2-Keto-3-deoxygluconic acid

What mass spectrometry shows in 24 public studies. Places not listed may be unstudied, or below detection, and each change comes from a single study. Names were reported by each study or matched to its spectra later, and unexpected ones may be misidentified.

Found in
- blood plasma (Homo sapiens)	7 studies
- feces (Homo sapiens)	4 studies
- blood serum (Homo sapiens)	3 studies
- blood serum (Mus musculus)	3 studies
- urine (Homo sapiens)	2 studies
- colostrum (Homo sapiens)	1 study
- meconium (Homo sapiens)	1 study
- cecal contents (Mus musculus)	1 study
- blood plasma (Mus musculus)	1 study
- fetal serum (Mus musculus)	1 study
- cecal content (Rattus norvegicus)	1 study
- cultured cells (Streptomyces clavuligerus)	1 study
- supragingival dental plaque (microbial community with Homo sapiens)	1 study

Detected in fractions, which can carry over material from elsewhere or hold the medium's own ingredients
- cultured cells, outer membrane vesicles (Escherichia coli)	1 study

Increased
- Streptococcus suis ATCC 700794 cells grown in Todd-Hewitt broth to exponential phase | tylosin-selected macrolide-resistant strain vs sensitive parent strain | 12-fold (n=6)